# Polar metabolites in nutrient-replete Chaetoceros affinis diatom cells (positive-ion targeted LC-MS)

The marine diatom Chaetoceros affinis was grown in nutrient-replete L1 seawater medium and harvested in exponential phase. Metabolites were extracted from filtered cells with cold solvent and quantified per cell by targeted LC-MS/MS in positive-ion mode. The cultures held one alga but were not axenic, so bacteria may contribute a small share of the signal.

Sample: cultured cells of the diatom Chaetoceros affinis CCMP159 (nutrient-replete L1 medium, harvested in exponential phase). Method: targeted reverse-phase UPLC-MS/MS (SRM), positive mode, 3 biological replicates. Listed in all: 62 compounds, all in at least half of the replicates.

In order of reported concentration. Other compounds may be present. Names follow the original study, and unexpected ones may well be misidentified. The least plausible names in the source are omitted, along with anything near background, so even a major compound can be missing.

rank,compound
1,Tyrosine
2,Leucine
3,Phenylalanine
4,Betaine
5,Isoleucine
6,Methionine
7,Valine
8,GABA
9,Homarine
10,Glutamine
11,Choline
12,Tryptophan
13,Arginine
14,Adenosine
15,Ectoine
16,Proline
17,Cytidine
18,Histidine
19,Deoxycytidine
20,Deoxyadenosine
21,Trehalose
22,Cysteine
23,Carnitine
24,Uracil
25,Asparagine
26,Citrulline
27,UMP
28,Ornithine
29,Hypoxanthine
30,Sucrose
31,Lysine
32,Glutathione disulfide
33,Serine
34,S-Adenosylmethionine
35,Thiamine
36,Chitobiose
37,N-Acetylglucosamine
38,Guanine
39,"meso-2,6-Diaminopimelic acid"
40,Cytosine
41,4-Amino-5-hydroxymethyl-2-methylpyrimidine
42,Hydroxyproline
43,Histidinol
44,Indole-3-acetic acid
45,Riboflavin
46,2-Aminoethylphosphonic acid
47,5'-Methylthioadenosine
48,Kynurenine
49,Tryptamine
50,4-Amino-5-aminomethyl-2-methylpyrimidine
51,Biotin
52,4-Aminobenzoic acid
53,Argininosuccinic acid
54,"S-(1,2-Dicarboxyethyl)glutathione"
55,Anthranilic acid
56,Folinic acid
57,Folic acid
58,5-Hydroxytryptophan
59,5'-Deoxyadenosine
60,Pyridoxine
61,4-Methyl-5-thiazoleethanol
62,Hemin

Free amino acids top the list, notably tyrosine, leucine, phenylalanine and isoleucine. Alongside them are the compatible solutes betaine, homarine and ectoine, which marine algae accumulate to balance osmotic pressure. Vitamins supplied in L1 medium, such as biotin, appear at trace levels.